## Bile acid composition of feces from healthy human infants

Stool swabs were taken from healthy infants at a children's hospital, and a targeted panel of bile acids was measured by tandem mass spectrometry. The infants had no chronic disease, no inflammatory condition and no antibiotics in the two months before sampling. The liver makes the primary bile acids cholic and chenodeoxycholic acid from cholesterol and conjugates them with glycine or taurine. In the gut, bacteria remove the conjugate and convert some of them into secondary bile acids such as deoxycholic and lithocholic acid.

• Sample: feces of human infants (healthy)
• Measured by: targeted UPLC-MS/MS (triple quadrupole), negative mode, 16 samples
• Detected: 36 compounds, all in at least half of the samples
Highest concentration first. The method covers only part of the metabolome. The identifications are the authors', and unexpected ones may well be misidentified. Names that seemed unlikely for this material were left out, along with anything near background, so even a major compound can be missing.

| rank | metabolite | found in |
| --- | --- | --- |
| 1 | Cholic acid | 16/16 |
| 2 | 7-Dehydrocholic acid | 16/16 |
| 3 | Chenodeoxycholic acid | 16/16 |
| 4 | 3-Oxocholic acid | 16/16 |
| 5 | Deoxycholic acid | 13/16 |
| 6 | Ursodeoxycholic acid | 16/16 |
| 7 | 7-Ketolithocholic acid | 16/16 |
| 8 | alpha-Muricholic acid | 16/16 |
| 9 | Allocholic acid | 16/16 |
| 10 | Hyocholic acid | 16/16 |
| 11 | beta-Muricholic acid | 16/16 |
| 12 | Ursocholic acid | 11/16 |
| 13 | Norcholic acid | 16/16 |
| 14 | Taurocholic acid | 16/16 |
| 15 | Glycocholic acid | 16/16 |
| 16 | omega-Muricholic acid | 16/16 |
| 17 | Taurochenodeoxycholic acid | 16/16 |
| 18 | Glycochenodeoxycholic acid | 16/16 |
| 19 | Tauro-omega-muricholic acid | 16/16 |
| 20 | Taurohyocholic acid | 16/16 |
| 21 | Lithocholic acid 3-sulfate | 16/16 |
| 22 | alpha-Hyodeoxycholic acid | 16/16 |
| 23 | Tauro-beta-muricholic acid | 15/16 |
| 24 | Taurolithocholic acid 3-sulfate | 16/16 |
| 25 | Lithocholic acid | 15/16 |
| 26 | Taurohyodeoxycholic acid | 16/16 |
| 27 | Murocholic acid | 16/16 |
| 28 | Tauroursodeoxycholic acid | 16/16 |
| 29 | 23-Nordeoxycholic acid | 16/16 |
| 30 | Sulfolithocholylglycine | 16/16 |
| 31 | Glycohyocholic acid | 14/16 |
| 32 | Taurodeoxycholic acid | 16/16 |
| 33 | Taurolithocholic acid | 13/16 |
| 34 | Glycohyodeoxycholic acid | 16/16 |
| 35 | Glycolithocholic acid | 16/16 |
| 36 | Glycodeoxycholic acid | 11/16 |

Cholic acid and 7-dehydrocholic acid lead the list, followed by chenodeoxycholic acid. Unconjugated bile acids far exceed their glycine and taurine conjugates in share, in line with extensive bacterial deconjugation in the gut. Muricholic and hyocholic acids, which are uncommon in adults, are detected in these infant samples.